**CAR 20:2**

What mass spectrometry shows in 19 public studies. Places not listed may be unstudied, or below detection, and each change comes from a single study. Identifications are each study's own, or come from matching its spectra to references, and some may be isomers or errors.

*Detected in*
- blood plasma (Homo sapiens): 4 studies
- blood serum (Mus musculus): 2 studies
- skeletal muscle (Mus musculus): 2 studies
- blood serum (Homo sapiens): 1 study
- feces (Homo sapiens): 1 study
- skeletal muscle (Homo sapiens): 1 study
- colon (Macaca fascicularis): 1 study
- jejunum (Mus musculus): 1 study
- heart ventricle (Mus musculus): 1 study
- lens fiber cells (Mus musculus): 1 study
- epididymal white adipose tissue (Mus musculus): 1 study
- visceral white adipose tissue (Mus musculus): 1 study
- skin (Mus musculus): 1 study
- heart left ventricle (Mus musculus): 1 study
- blood plasma (Rattus norvegicus): 1 study
- liver (Rattus norvegicus): 1 study
- heart (Sus scrofa): 1 study

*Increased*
- heart ventricle tissue of mice; high-fat diet vs chow, wild type at 2 months: 2.1× (n=10)
- heart ventricle tissue of mice; high-fat diet vs chow, wild type at 4 months: 3.3× (n=10)
- heart ventricle tissue of mice; high-fat diet vs chow, wild type at 10 months: 2.8× (n=6)
- heart ventricle tissue of mice; high-fat diet vs chow, ob/ob at 2 months: 5.7× (n=10); this study has 2 more such comparisons

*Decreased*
- blood serum of adult male C57BL/6J mice; high-fat diet vs standard diet, wild type: 3× (n=4)
- blood serum of adult male C57BL/6J mice; high-fat diet vs standard diet, NQO1 transgenic: 2.9× (n=5)
- skeletal muscle of adult male C57BL/6J mice; high-fat diet vs standard diet, wild type: 4.5× (n=5)